TG 51:1

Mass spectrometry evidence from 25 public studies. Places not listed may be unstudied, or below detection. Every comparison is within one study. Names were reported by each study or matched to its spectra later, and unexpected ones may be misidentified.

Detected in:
blood plasma (Homo sapiens) — 8 studies
blood serum (Homo sapiens) — 2 studies
whole body (Anopheles coluzzii with Plasmodium falciparum) — 1 study
young adult (Caenorhabditis elegans) — 1 study
peripheral blood mononuclear cells (Homo sapiens) — 1 study
blood (Homo sapiens) — 1 study
Huh7 cells (Homo sapiens) — 1 study
skeletal muscle (Homo sapiens) — 1 study
heart left ventricle (Homo sapiens) — 1 study
breast cancer cell lines (Homo sapiens) — 1 study
urine (Homo sapiens) — 1 study
breast milk (Homo sapiens) — 1 study
esophageal squamous cell carcinoma cells (Homo sapiens) — 1 study
OVCAR-8 cells (Homo sapiens) — 1 study
monocyte-derived macrophages (Homo sapiens with Mycobacterium tuberculosis) — 1 study
gastrocnemius muscle (Mus musculus) — 1 study
cultured cells (Mycolicibacterium smegmatis) — 1 study
ovary (Mytilus edulis) — 1 study
testis (Mytilus edulis) — 1 study

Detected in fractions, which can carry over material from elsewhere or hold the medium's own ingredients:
blood plasma, very-low-density lipoproteins (Homo sapiens) — 1 study

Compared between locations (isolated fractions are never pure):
ovary vs testis [Mytilus edulis]: 3.3x higher (n=43)